# Metabolites of Helicobacter pylori-infected human AGS gastric cells treated with Latilactobacillus sakei (reverse-phase LC-MS, negative ion mode)

AGS human gastric adenocarcinoma cells were infected with Helicobacter pylori, a stomach pathogen that causes gastritis. They were also exposed to Latilactobacillus sakei strain LZ217, a lactic acid bacterium being studied as a probiotic. Small molecules were then extracted with aqueous methanol and profiled by untargeted reverse-phase LC-MS/MS in negative ion mode.

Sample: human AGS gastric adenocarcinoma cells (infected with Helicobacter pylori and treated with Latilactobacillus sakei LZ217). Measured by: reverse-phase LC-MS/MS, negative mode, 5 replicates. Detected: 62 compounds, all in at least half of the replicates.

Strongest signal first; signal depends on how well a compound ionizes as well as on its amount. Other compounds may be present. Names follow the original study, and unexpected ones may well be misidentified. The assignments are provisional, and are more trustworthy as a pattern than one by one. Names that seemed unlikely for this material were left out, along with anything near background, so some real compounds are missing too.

Succinic acid; 2-Oxoadipic acid; 3-Hydroxybutyric acid; Ornithine; Malic acid; Carbamoylaspartic acid; Adenine; Stearic acid.
Orotic acid; Thymidine; 5-Methyl-2'-deoxycytidine; dTMP; Citric acid; 2-Oxo-4-methylthiobutanoic acid; 2'-Deoxyinosine; 4-Hydroxyphenyllactic acid.
LPE 18:0; Arachidonic acid; Riboflavin; GMP; Gluconic acid; Asparagine; FMN; Tryptophan.
LPE 18:1; AMP; Pro-Leu; Docosahexaenoic acid; Pseudouridine; Ala-Leu; UMP; LPE 20:4.
LPC 16:0; Cysteine-glutathione disulfide; Deoxyguanosine; LPC 18:0; Leu-Pro; Glycerol 3-phosphate; Ribose; FA 20:1.
Docosapentaenoic acid; LPE 16:1; PC 16:0_16:0; LPC 18:1; Cys-Gly; LPE 22:6; Capric acid; Linoleic acid.
LPE 22:5; Pentadecanoic acid; EPA; LPC 16:1; Pantetheine; LPE 22:4; cAMP; CMP-N-acetylneuraminic acid.
LPC 20:4; FA 20:2; Deoxyuridine; LPE 18:2; LPC 18:2; N2,N2-Dimethylguanosine.

Succinic acid and 2-oxoadipic acid dominate, and the pyrimidine-synthesis intermediates carbamoylaspartic acid and orotic acid sit near the top alongside 3-hydroxybutyric acid. Both bacterial species were present in the cultures, so some metabolites may be of bacterial rather than human origin.